# Metabolite differences between descending and ascending colon compartments of a human fecal SHIME fermenter (positive-mode LC-MS)

A human fecal community was cultured in a SHIME in vitro gut model, where feed with polysaccharides, yeast extract, peptone, mucin, pancreatic juice and ox bile flows from an ascending colon vessel (pH 5.6-5.9) through a transverse vessel to a descending colon vessel (pH 6.6-6.9). Cell-free supernatants from the first and last colonic vessels, sampled over 22 days, were compared by untargeted reversed-phase LC-MS in positive ion mode.

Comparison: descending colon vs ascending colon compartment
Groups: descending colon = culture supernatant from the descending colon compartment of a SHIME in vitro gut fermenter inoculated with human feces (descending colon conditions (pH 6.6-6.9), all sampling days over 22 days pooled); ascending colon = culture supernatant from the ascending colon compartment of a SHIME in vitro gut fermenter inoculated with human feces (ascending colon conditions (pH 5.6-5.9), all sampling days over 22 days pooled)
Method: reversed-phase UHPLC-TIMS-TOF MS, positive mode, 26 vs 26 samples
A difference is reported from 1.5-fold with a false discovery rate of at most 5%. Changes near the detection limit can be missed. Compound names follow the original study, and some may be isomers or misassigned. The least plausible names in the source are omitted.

Of 17 compounds tested, 2 were higher and 11 lower in “descending colon” than in “ascending colon”.

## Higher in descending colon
12-Ketolithocholic acid: 9.7×, 24/25 agree
N-Acetylcadaverine: 4.4×, 26/26 agree

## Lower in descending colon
Arginine: 480×, 5/5 agree
Choline: 99×, 26/26 agree
Pyroglutamic acid: 38×, 26/26 agree
N1-Acetylspermidine: 28×, 22/22 agree
Phenylalanine: 20×, 25/26 agree
Riboflavin: 19×, 26/26 agree
Leucine: 12×, 26/26 agree
Nicotinic acid: 5.6×, 4/4 agree
LPC 18:0: 4.4×, 24/26 agree
Indolelactic acid: 2.3×, 23/23 agree
LPC 16:0: 1.9×, 22/26 agree

Feed-derived nutrients, including arginine, choline, phenylalanine, leucine, riboflavin and nicotinic acid, are markedly lower in the descending colon, in line with progressive microbial consumption along the chain. A keto bile acid annotated as 12-ketolithocholic acid and N-acetylcadaverine are higher. The vessels differ in pH, volume and position in the flow, and the sampling included early adaptation days. The replicates are repeated samplings over time from two fermenter units inoculated with feces from a single donor, not independent individuals.